## Kidney lipids 45 days after ischemia-reperfusion injury in young male C57BL/6J mice

Young (8-week-old) male C57BL/6J mice had one renal pedicle clamped for 45 minutes. Their kidneys were collected 45 days later and compared with kidneys from uninjured mice of the same age, using untargeted reverse-phase LC-MS/MS lipidomics in positive ion mode. By this stage an injured kidney is undergoing chronic repair, fibrosis and immune cell infiltration. Cholesteryl esters are made from cholesterol and fatty acids by sterol O-acyltransferase (SOAT1).

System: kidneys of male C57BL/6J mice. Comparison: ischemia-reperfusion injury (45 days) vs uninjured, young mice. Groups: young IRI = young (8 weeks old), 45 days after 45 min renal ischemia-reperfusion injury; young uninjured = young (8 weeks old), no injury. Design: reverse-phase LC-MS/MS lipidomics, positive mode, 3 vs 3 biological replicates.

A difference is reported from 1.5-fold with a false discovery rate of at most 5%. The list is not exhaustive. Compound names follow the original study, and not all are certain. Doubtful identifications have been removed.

Of 115 compounds compared, 3 were higher and 1 lower in “young IRI” than in “young uninjured”.

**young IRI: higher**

| molecule | fold change | replicates agreeing |
| --- | --- | --- |
| CE 22:4 | 8x | 3/3 |
| CE 20:2 | 6.4x | 3/3 |
| DG 18:0_22:4 | 1.8x | 3/3 |

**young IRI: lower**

| name | fold change | replicates agreeing |
| --- | --- | --- |
| PE 16:0_20:5 | 2.5x | 3/3 |

Cholesteryl esters with long polyunsaturated chains, CE 22:4 and CE 20:2, rise strongly, alongside a modest rise in the diacylglycerol DG 18:0_22:4. Cholesterol esterification is a common feature of lipid-laden macrophages in damaged tissue. Part of the shift may reflect changes in the tissue's cell make-up after injury, such as infiltrating immune cells and fibrosis.